== Polar metabolites of the entorhinal cortex in aged male APOE3/3 targeted-replacement mice, positive ion mode ==

Mice carrying the human APOE3 allele in place of mouse Apoe serve here as the low-risk reference genotype for Alzheimer's disease, and they do not form plaques or tangles. Entorhinal cortex, one of the first areas affected in Alzheimer's disease, was removed from aged males and snap-frozen. Its aqueous metabolites were measured by hydrophilic LC-MS in positive ion mode with identities checked against pure standards.

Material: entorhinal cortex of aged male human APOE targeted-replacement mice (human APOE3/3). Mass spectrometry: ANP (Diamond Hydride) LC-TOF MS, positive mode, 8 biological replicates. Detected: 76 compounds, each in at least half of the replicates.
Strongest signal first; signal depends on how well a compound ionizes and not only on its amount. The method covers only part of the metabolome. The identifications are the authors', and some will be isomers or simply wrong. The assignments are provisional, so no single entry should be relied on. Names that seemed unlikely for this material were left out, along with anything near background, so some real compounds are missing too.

1. Creatine
2. Taurine
3. Glycerophosphocholine
4. Glutamine
5. Adenosine
6. Glutamic acid
7. Carnitine
8. Hypoxanthine
9. Choline
10. Phosphocholine
11. Nicotinamide
12. Glutathione
13. CAR 2:0
14. Creatinine
15. N-Acetylaspartic acid
16. AMP
17. Urea
18. NAD+
19. Betaine
20. Phenylalanine
21. Adenine
22. Glutathione disulfide
23. 5'-Methylthioadenosine
24. Isoleucine
25. Pantothenic acid
26. Tyrosine
27. Methionine
28. GABA
29. Valine
30. Leucine
31. Cytidine
32. Proline
33. ADP
34. Guanosine
35. Serine
36. NADH
37. N-Acetylneuraminic acid
38. Tryptophan
39. Ascorbic acid
40. Glycine
41. GMP
42. 2-Aminoadipic acid
43. UDP-N-acetylglucosamine
44. GDP
45. CAR 4:0
46. Uracil
47. ATP
48. S-Adenosylhomocysteine
49. CAR 3:0
50. ADP-ribose
51. Citrulline
52. Phosphoethanolamine
53. UMP
54. CDP-choline
55. Carnosine
56. FAD
57. CAR 5:0
58. Histidine
59. GTP
60. NADP+
61. Phosphocreatine
62. Uridine
63. Docosahexaenoic acid
64. CMP
65. 3-Phosphoglyceric acid
66. CAR 14:0
67. Palmitoleic acid: found in 7 of 8
68. Glucose 1-phosphate: found in 7 of 8
69. Glucose 6-phosphate
70. Phosphoenolpyruvic acid
71. Coenzyme A
72. Hypotaurine
73. Myristic acid: found in 7 of 8
74. Acetyl-CoA
75. Glycerol 3-phosphate
76. CDP

Creatine, taurine and glycerophosphocholine top the list, followed by glutamine, adenosine and glutamate; glutamine and glutamate are the central players of the neuronal–astrocytic glutamate cycle. Adenosine and hypoxanthine rank high while ATP is low, consistent with nucleotide breakdown after death. Choline-containing compounds, including glycerophosphocholine, choline and phosphocholine, are well represented as intermediates of membrane phospholipid turnover.